## Serum metabolites in men hospitalized with COVID-19 compared with uninfected men

Men admitted to hospital with PCR-confirmed SARS-CoV-2 infection, before intensive care or high-dose corticosteroids, were compared with uninfected male healthcare workers from the same hospital. Serum was profiled by untargeted HILIC liquid chromatography–mass spectrometry in negative ion mode. Most patients had received hydroxychloroquine, and all were in hospital, so diet and medication differ from the controls as well as infection status.

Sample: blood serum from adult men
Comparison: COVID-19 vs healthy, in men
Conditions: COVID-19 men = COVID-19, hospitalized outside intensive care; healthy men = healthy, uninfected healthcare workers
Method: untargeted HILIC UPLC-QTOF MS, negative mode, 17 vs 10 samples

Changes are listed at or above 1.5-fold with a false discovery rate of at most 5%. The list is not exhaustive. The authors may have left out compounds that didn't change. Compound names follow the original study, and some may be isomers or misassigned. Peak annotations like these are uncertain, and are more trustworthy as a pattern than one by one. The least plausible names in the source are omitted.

Of 27 compounds compared, 6 were higher and 2 lower in “COVID-19 men” than in “healthy men”.

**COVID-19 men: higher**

| Molecule | Factor | Consistent replicates |
| --- | --- | --- |
| S-Sulfocysteine | 2.8-fold | 16/17 |
| Glutamic acid | 2-fold | 14/17 |
| Uracil | 2-fold | 16/17 |
| Glycochenodeoxycholic acid 7-sulfate | 1.9-fold | 14/17 |
| Succinic acid | 1.7-fold | 14/17 |
| Xanthosine | 1.5-fold | 15/17 |

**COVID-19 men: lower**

| Molecule | Factor | Consistent replicates |
| --- | --- | --- |
| 3-Methylxanthine | 8.9-fold | 16/17 |
| 2,3-Dihydroxybenzoic acid | 5.2-fold | 17/17 |

The steepest falls are in 3-methylxanthine, a caffeine metabolite, and 2,3-dihydroxybenzoic acid, a diet- and salicylate-derived phenolic. Both most likely reflect the change in diet that comes with hospital admission rather than the infection itself. The rises in S-sulfocysteine, glutamate and the sulfated bile acid also appear in infected women.